Title: Effect of 17 weeks of high-fat feeding on Klb-floxed mouse liver metabolites (positive-ion LC-MS)

Mice with floxed but intact Klb were fed either a high-fat or a control diet for 17 weeks. Their livers were compared by untargeted reversed-phase LC-MS in positive ion mode. These animals are the controls in a study of hepatocyte β-Klotho, the FGF21 and FGF15/19 co-receptor, in diet-induced fatty liver.

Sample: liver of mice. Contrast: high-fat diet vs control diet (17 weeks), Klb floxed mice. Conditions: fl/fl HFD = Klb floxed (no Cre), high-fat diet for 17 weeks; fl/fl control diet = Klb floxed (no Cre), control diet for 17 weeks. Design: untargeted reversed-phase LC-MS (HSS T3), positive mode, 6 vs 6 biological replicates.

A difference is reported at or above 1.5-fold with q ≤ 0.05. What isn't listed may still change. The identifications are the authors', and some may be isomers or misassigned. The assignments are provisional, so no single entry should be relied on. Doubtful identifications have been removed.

Of 54 compounds compared, 9 were higher and 7 lower in “fl/fl HFD” than in “fl/fl control diet”.

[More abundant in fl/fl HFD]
- 4'-Phosphopantothenic acid — 28×, q=3e-05
- PE 18:1_18:1 — 15×, q=4e-05
- Palmitoylethanolamide — 11×, q=0.03
- Kynurenic acid — 10×, q=0.0008
- PC 18:1_22:5 — 3.7×, q=0.01
- CAR 3:0 — 3.7×, q=7e-05
- Tyrosine — 1.9×, q=0.005
- LPE 18:2 — 1.8×, q=0.02
- Kynurenine — 1.6×, q=0.04

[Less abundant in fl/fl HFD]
- GMP — 13×, q=2e-06
- Corticosterone — 7.7×, q=0.0008
- Glutathione — 3.7×, q=0.0008
- LPC 17:0 — 3.3×, q=0.01
- CAR 16:0 — 3×, q=0.01
- Aspartic acid — 2.2×, q=0.002
- Guanosine — 1.8×, q=0.02

4'-Phosphopantothenic acid, an intermediate of coenzyme A synthesis, rises most, with PE 18:1_18:1, palmitoylethanolamide and kynurenic acid also strongly up. GMP, corticosterone and reduced glutathione decrease. Dietary fat can directly change which fatty acyl chains appear in phospholipids, so shifts in individual lipid species may partly reflect the composition of the diet.